Amino acids and kynurenine detected in mouse heart-blood plasma by untargeted LC-MS/MS

Heart-blood plasma was collected from male C57BL/6NTac mice after 12 weeks on either regular chow or a choline-deficient, amino acid-defined high-fat diet with reduced methionine. This diet rapidly induces steatotic liver disease with inflammation and fibrosis. The plasma was profiled by reverse-phase liquid chromatography with Orbitrap mass spectrometry in positive mode, with identifications checked against spectral libraries. The list pools both diet groups and records only which compounds were identified, not their amounts.

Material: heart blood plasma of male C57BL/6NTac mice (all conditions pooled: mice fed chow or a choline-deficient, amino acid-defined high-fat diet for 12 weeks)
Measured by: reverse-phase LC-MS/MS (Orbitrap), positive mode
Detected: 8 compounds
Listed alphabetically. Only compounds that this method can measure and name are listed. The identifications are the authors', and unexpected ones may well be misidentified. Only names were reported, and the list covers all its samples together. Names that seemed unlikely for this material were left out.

Histidine
Isoleucine
Kynurenine
Leucine
Methionine
Phenylalanine
Tryptophan
Tyrosine

Apart from kynurenine and tyrosine, every compound is an essential amino acid, including the branched-chain leucine and isoleucine and the aromatic phenylalanine and tryptophan; tyrosine is made from phenylalanine. Kynurenine is the first stable product of the main host pathway that breaks down tryptophan. Because both diet groups are pooled, this list cannot show whether any of these compounds differs between diets.